Cobalamin limitation and polar anionic metabolites in Thalassiosira pseudonana under low light

The diatom Thalassiosira pseudonana depends on external cobalamin (vitamin B12) because its only methionine synthase requires it. Cultures were grown at low light in medium with either limiting or replete cobalamin and harvested in exponential phase. Polar extracts were measured by HILIC LC-MS in negative ion mode for a targeted panel of central metabolites.

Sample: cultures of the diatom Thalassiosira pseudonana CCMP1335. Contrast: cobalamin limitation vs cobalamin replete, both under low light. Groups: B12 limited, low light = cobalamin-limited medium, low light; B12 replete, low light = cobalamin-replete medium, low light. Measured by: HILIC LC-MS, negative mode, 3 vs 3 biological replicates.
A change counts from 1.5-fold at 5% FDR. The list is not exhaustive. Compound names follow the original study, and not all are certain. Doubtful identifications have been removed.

Of 5 compounds compared, 1 was higher and 1 lower in “B12 limited, low light” than in “B12 replete, low light”.

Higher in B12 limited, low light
name,fold change
Succinic acid,2.4×

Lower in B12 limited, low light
compound,fold change
AMP,1.7×

Succinic acid rose and AMP fell under cobalamin limitation. A weaker version of the same shift appeared in cobalamin-limited cultures grown at saturating light, so it is not specific to one culture set.